# Metabolites detected in Escherichia coli cells with or without chloroquine phosphate exposure (negative-mode LC-MS)

Escherichia coli DH5α cells carrying the conjugative RP4 plasmid were grown with or without chloroquine phosphate, an antimalarial drug that now persists as a residue in surface waters. Cell pellets were extracted in aqueous methanol and profiled by untargeted reversed-phase LC-MS in negative ion mode. The list pools all conditions and gives names only, without amounts.

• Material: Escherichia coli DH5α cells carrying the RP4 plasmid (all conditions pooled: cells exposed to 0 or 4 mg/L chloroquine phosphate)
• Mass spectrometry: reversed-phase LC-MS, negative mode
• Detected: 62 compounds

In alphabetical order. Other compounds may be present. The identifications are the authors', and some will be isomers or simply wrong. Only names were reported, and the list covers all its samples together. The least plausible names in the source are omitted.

• 1,4-Dihydroxy-2-naphthoic acid
• 1,6-Anhydro-N-acetylmuramic acid
• 2-Oxoglutaric acid
• 3-Deoxy-D-manno-octulosonic acid
• 3-Hydroxydodecanoic acid
• 3-Hydroxyhexadecanoic acid
• 3-Hydroxymyristic acid
• 3-Methyl-2-oxovaleric acid
• 3-Oxododecanoic acid
• 3-Phosphoglyceric acid
• 6-Phosphogluconic acid
• Adenosine
• ADP
• Ala-Ile
• AMP
• Aspartic acid
• Citric acid
• Coenzyme A
• dADP
• Deoxyinosine
• Dephospho-CoA
• dTMP
• FAD
• FMN
• Fumaric acid
• gamma-Glu-Cys
• Glyceric acid
• Glycerol 3-phosphate
• Guanosine
• Hypoxanthine
• IMP
• Inosine
• Lactic acid
• LPE 16:0
• LPE 16:1
• LPE 17:1
• LPG 16:0
• LPG 17:1
• Malic acid
• Mannose 6-phosphate
• N-Acetylglutamic acid
• N-Acetylmuramic acid 6-phosphate
• N-Succinylglutamic acid
• NAD+
• NADH
• Pantetheine
• Pantetheine 4'-phosphate
• Pantoic acid
• Pantothenic acid
• Phenylalanine
• Phenylpyruvic acid
• Phosphate
• Pyrophosphate
• Ribose 5-phosphate
• Sedoheptulose 1,7-bisphosphate
• Succinic acid
• Thymidine
• Tryptophan
• UDP-galactose
• UDP-glucuronic acid
• Uridine
• Xanthine

Most of the names are central bacterial metabolites: TCA-cycle acids, glycolytic and pentose-phosphate intermediates, nucleotides, and cofactors such as NAD+, FAD, FMN and coenzyme A with its pantothenate-derived precursors. Cell-envelope building blocks also appear, including 3-deoxy-D-manno-octulosonic acid from the lipopolysaccharide core, 3-hydroxymyristic acid from lipid A, and anhydro-N-acetylmuramic acid from peptidoglycan turnover. The odd-chain lysophospholipids most likely carry the cyclopropane C17 fatty acid typical of E. coli, which has the same mass as a 17:1 chain.